**Metabolites identified in feces of hepatitis B virus model mice by negative-mode LC-MS**

Fecal pellets were collected from mice in a hepatitis B virus model, some left untreated and others given entecavir or a second intervention, and profiled together by untargeted reverse-phase LC-MS/MS in negative ion mode. Entecavir is a guanosine nucleoside analogue that blocks the HBV polymerase. This list names the compounds identified across all samples, without amounts.

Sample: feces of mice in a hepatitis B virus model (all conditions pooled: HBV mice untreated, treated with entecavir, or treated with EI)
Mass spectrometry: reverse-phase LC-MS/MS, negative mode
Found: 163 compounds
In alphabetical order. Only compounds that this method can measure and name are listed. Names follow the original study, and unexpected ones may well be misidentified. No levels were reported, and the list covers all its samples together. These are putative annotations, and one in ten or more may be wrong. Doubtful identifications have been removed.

12,13-DiHOME
12-Ketochenodeoxycholic acid
13-HODE
2'-Deoxyinosine
2-Aminobutyric acid
2-Hydroxy-3-methylbutyric acid
2-Hydroxyisocaproic acid
3,4-Dihydroxyphenylacetic acid
3-Hydroxy-3-methylglutaric acid
3-Hydroxybenzoic acid
3-Hydroxybutyric acid
3-Hydroxycinnamic acid
3-Hydroxydodecanoic acid
3-Hydroxymyristic acid
4-Ethylphenol
4-Hydroxybenzoic acid
4-Hydroxycinnamic acid
4-Hydroxyphenylpyruvic acid
4-Pyridoxic acid
5-Hydroxyindoleacetic acid
7-Ketodeoxycholic acid
Adenosine
Ala-Leu
Arabinose
Arginine
Asn-Leu
Asp-Leu
Aspartic acid
Azelaic acid
Benzoic acid
beta-Muricholic acid
Caffeic acid
Catechol
Cholic acid
Daidzein
Deoxycholic acid
Deoxyuridine
Dihydrodaidzein
Equol
FA 16:1
FA 17:1
FA 18:1
FA 18:2
FA 20:2
FA 20:3
FA 20:4
FA 22:5
FA 22:6
Fucose
Fumaric acid
gamma-Glu-Ala
Genistein
Gln-Leu
Glu-Leu
Glu-Phe
Glu-Tyr
Glu-Val
Glucose
Glucuronic acid
Glutamic acid
Glutaric acid
Gly-Leu
Gly-Phe
Glyceric acid
Glycerol 2-phosphate
Glycitein
Glycolic acid
Guanosine
Hexadecanedioic acid
Histidine
Homovanillic acid
Hyodeoxycholic acid
Hypoxanthine
Ile-Ile
Ile-Phe
Ile-Val
Imidazoleacetic acid
Indole-3-acetic acid
Indole-3-carboxylic acid
Indole-3-propionic acid
Indolelactic acid
Inosine
Isovaleric acid
Isovalerylglycine
Kynurenic acid
Lactic acid
Lauric acid
Leu-Ala
Leu-Glu
Leu-Gly
Leu-Leu
Leu-Thr
Leu-Val
Lithocholic acid 3-sulfate
LPC 16:0
LPC 18:1
LPE 14:0
LPE 16:0
LPE 18:2
LPI 20:4
Lys-Glu
Lysine
Malic acid
Mannitol
Methionine
Methionine sulfoxide
Methylsuccinic acid
Myristic acid
N-Acetylalanine
N-Acetylglucosamine
N-Acetylglutamic acid
N-Acetylleucine
N-Acetyllysine
N-Acetylmethionine
N-Acetylneuraminic acid
N-Acetylphenylalanine
N-Acetylvaline
Nicotinic acid
Ornithine
Orotic acid
p-Cresol
Palmitic acid
Pantothenic acid
Pentadecanoic acid
Phe-Ile
Phe-Pro
Phosphate
Picolinic acid
Pro-Val
Proline
Pyroglutamic acid
Pyruvic acid
Raffinose
Rhamnose
Riboflavin
Sarcosine
Sebacic acid
Suberic acid
Succinic acid
Taurine
Taurocholic acid
Tauroursodeoxycholic acid
Threonine
Thymidine
Trp-Leu
Trp-Pro
Tryptophan
Tyr-Pro
Tyr-Ser
Tyrosine
Uracil
Uric acid
Urocanic acid
Ursodeoxycholic acid
Val-Gln
Val-Ile
Val-Met
Val-Phe
Val-Val
Valeric acid
Valine
Xanthosine
Xanthurenic acid

Many names reflect diet and gut microbes. Soy isoflavones from chow (daidzein, genistein, glycitein) appear alongside their bacterial products dihydrodaidzein and equol, and there are microbial aromatic compounds such as p-cresol, 4-ethylphenol and indole-3-propionic acid. Bile acids are present, including the mouse-type beta-muricholic and hyodeoxycholic acids and the secondary bile acid deoxycholic acid, as are many small dipeptides from protein digestion.